# Metabolites detected in human HEK293 cells by positive-mode LC-MS

Human embryonic kidney 293 cells were collected in logarithmic growth, both as adherent cultures in medium with 10%, 1% or no fetal bovine serum and as a line adapted to serum-free suspension culture. Cold methanol extracts were analysed by untargeted reversed-phase liquid chromatography–tandem mass spectrometry in positive ion mode. The list pools the compounds named across all culture conditions.

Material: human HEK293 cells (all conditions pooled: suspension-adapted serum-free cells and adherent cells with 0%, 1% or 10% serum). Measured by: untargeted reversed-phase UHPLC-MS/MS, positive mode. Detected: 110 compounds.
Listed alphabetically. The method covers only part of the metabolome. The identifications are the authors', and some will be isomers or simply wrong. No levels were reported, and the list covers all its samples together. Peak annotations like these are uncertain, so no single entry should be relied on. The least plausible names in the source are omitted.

1-Methyladenosine
2-Methylguanosine
2-Phosphoglyceric acid
5'-Methylthioadenosine
Adenine
ADMA
Ala-Ile
Ala-Leu
Ala-Ser
Arg-Leu
Arginine
CAR 14:0
CAR 16:0
CAR 18:1
CAR 2:0
CAR 4:0
Carnitine
Cer 18:1;O2/16:0
Choline
CMP
Creatine
Cys-Gly
Cytidine
Deoxycytidine
Desmosterol
Glucose 6-phosphate
Glutathione
Gly-Leu
Gly-Pro
Glycerophosphocholine
GMP
Guanosine
His-Leu
Ile-Gln
Ile-Ile
Ile-Pro
Ile-Trp
Isoleucine
Isovalerylcarnitine
Leu-Arg
Leu-Asn
Leu-Val
Leucine
LPC 14:0
LPC 15:0
LPC 18:0
LPC 18:1
LPC 20:2
LPC O-16:0
LPC O-18:0
LPE 18:2
LPE 20:2
LPE 20:4
LPE 22:4
LPE 22:5
Lys-Leu
Lys-Phe
Lysine
Methionine
Methionine sulfoxide
MG 14:0
MG 16:0
MG 16:1
MG 18:0
MG 18:1
MG 20:4
N-Acetylarginine
N-Acetylglutamine
N-Acetylmannosamine
N1,N8-Diacetylspermidine
N1-Acetylspermine
N2,N2-Dimethylguanosine
N6,N6,N6-Trimethyllysine
N6-Acetyllysine
N6-Carbamoylthreonyladenosine
Nicotinamide
Nicotinamide riboside
Nicotinic acid
NMN
PC 16:0_18:1
PE P-18:0/18:2
Phe-Asn
Phe-Phe
Phe-Pro
Phe-Thr
Phe-Val
Phenylalanine
Phosphoethanolamine
Pro-Ala
Pro-Asn
Pro-Asp
Pro-Glu
Pro-Pro
Pro-Ser
Pro-Tyr
Proline
Pyridoxal
Pyridoxine
Riboflavin
S-Adenosylhomocysteine
S-Adenosylmethionine
SM 34:1;O2
Spermidine
Spermine
Sphinganine
Thiamine
Tryptophan
Tyrosine
Valine
Xanthosine 5'-monophosphate

The positive-mode names are rich in amino acids, short dipeptides, acylcarnitines, lysophosphatidylcholines, monoacylglycerols and polyamines with their acetylated forms, together with methylation cofactors such as S-adenosylmethionine and S-adenosylhomocysteine. Vitamins such as pyridoxine, thiamine and riboflavin are standard culture medium components, so their detection may reflect uptake from the medium.